# TG 58:4

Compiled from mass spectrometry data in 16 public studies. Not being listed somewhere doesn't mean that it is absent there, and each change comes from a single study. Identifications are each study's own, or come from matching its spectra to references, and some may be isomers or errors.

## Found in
- blood plasma (Homo sapiens) — 2 studies
- blood serum (Homo sapiens) — 2 studies
- whole body (Anopheles coluzzii with Plasmodium falciparum) — 1 study
- seed (Chenopodium album) — 1 study
- seed (Chenopodium formosanum) — 1 study
- seed (Chenopodium quinoa) — 1 study
- blood plasma (Gadus morhua) — 1 study
- breast milk (Homo sapiens) — 1 study
- SH-SY5Y cells (Homo sapiens) — 1 study
- esophageal squamous cell carcinoma cells (Homo sapiens) — 1 study
- monocyte-derived macrophages (Homo sapiens with Mycobacterium tuberculosis) — 1 study
- ovary (Mytilus edulis) — 1 study
- testis (Mytilus edulis) — 1 study
- leaf (Solanum lycopersicum) — 1 study
- fruit pericarp (Solanum lycopersicum) — 1 study
- ocean water column (microbial community) — 1 study

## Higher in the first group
- ahp2,3,5 triple mutant vs wild type, without NaCl, in whole 11-day-old Arabidopsis thaliana seedlings grown on agar plates: quantified only in ahp2,3,5 control (n=5)
- arr1,10,12 triple mutant vs wild type, without NaCl, in whole 11-day-old Arabidopsis thaliana seedlings grown on agar plates: quantified only in arr1,10,12 control (n=5)
- ahp2,3,5 triple mutant vs wild type, both 200 mM NaCl for 24 h, in whole 11-day-old Arabidopsis thaliana seedlings grown on agar plates: quantified only in ahp2,3,5 salt (n=5)
- arr1,10,12 triple mutant vs wild type, both 200 mM NaCl for 24 h, in whole 11-day-old Arabidopsis thaliana seedlings grown on agar plates: quantified only in arr1,10,12 salt (n=5)

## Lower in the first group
- A769662 (8 h) vs DMSO, in SV40 large T-immortalized mouse embryonic fibroblasts: 3.9-fold (n=3)
- A769662 plus erastin vs erastin alone (8 h), in SV40 large T-immortalized mouse embryonic fibroblasts: 3.1-fold (n=3)

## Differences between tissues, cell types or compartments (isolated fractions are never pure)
- ovary vs testis, in Mytilus edulis: 2.1-fold higher (n=43)